# PG 34:4

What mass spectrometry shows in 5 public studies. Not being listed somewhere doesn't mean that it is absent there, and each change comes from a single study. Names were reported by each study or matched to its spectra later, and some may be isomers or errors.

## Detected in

  shoot (Arabidopsis thaliana) — 1 study
  seedling (Arabidopsis thaliana) — 1 study
  cultured cells (Chaetoceros tenuissimus) — 1 study
  leaf (Solanum lycopersicum) — 1 study
  ocean water column (microbial community) — 1 study